DGDG 16:3_18:3

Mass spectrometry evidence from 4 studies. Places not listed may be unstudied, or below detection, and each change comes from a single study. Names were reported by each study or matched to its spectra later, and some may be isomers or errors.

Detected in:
* shoot (Arabidopsis thaliana); 2 studies
* leaf (Amaranthus caudatus); 1 study
* leaf (Amaranthus cruentus); 1 study
* leaf (Amaranthus hypochondriacus); 1 study
* seed (Arabidopsis thaliana); 1 study